**Serum metabolites across growth stages and seasons in Holstein cattle, positive-ion LC-MS**

Serum was collected from Holstein cattle at three stages on one farm in Shandong, China: growing heifers of about 7 months, heifers of about 16.5 months and lactating cows of about 41 months. Each stage was sampled in April under comfortable conditions (temperature–humidity index about 51) and in August under summer heat stress (index about 81), with diet and housing unchanged. Metabolites were profiled by untargeted positive-ion liquid chromatography–mass spectrometry.

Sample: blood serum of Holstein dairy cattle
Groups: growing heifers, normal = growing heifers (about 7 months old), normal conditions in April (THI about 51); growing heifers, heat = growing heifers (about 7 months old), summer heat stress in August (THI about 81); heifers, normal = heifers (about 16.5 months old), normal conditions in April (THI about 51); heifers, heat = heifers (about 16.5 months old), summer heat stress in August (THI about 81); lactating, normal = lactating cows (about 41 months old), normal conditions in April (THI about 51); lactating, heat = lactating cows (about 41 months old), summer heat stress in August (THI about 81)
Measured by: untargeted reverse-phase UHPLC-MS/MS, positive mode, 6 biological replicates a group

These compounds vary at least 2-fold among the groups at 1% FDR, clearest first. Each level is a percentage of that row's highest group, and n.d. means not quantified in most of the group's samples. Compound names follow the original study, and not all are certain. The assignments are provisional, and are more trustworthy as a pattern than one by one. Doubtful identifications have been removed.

name	growing heifers, normal	growing heifers, heat	heifers, normal	heifers, heat	lactating, normal	lactating, heat
4-Hydroxyhippuric acid	81	86	86	15	100	91
DG 18:0_18:1	3	28	49	93	100	66
Equol	36	21	29	28	100	41
Indolelactic acid	34	29	47	100	21	25
CAR 6:0	64	34	41	100	28	21
Betaine	58	100	87	72	20	21
LPC 18:3	22	39	48	47	100	84
CAR 10:0	65	53	87	100	30	37
Choline	100	21	22	16	23	28
Biliverdin	49	22	24	53	15	100
Stearoyl ethanolamide	90	65	100	34	83	74
Pipecolic acid	54	37	41	35	100	74
Progesterone	32	11	100	72	55	60
Oleic acid	97	100	90	48	89	95
Cytidine	83	50	53	37	100	49
gamma-Glu-Leu	100	81	79	94	56	41
CAR 2:0	68	68	91	100	38	47
CAR 16:1	77	60	82	100	45	56
Leu-Pro	100	40	46	37	34	55

Progesterone is lowest in growing heifers and highest in heifers sampled in April, and betaine is much lower in lactating cows than in any heifer group. The short- and medium-chain acylcarnitines CAR 2:0, CAR 6:0 and CAR 10:0 peak in heifers sampled in August. Heat-stress and normal groups were sampled four months apart, so season is part of any heat contrast.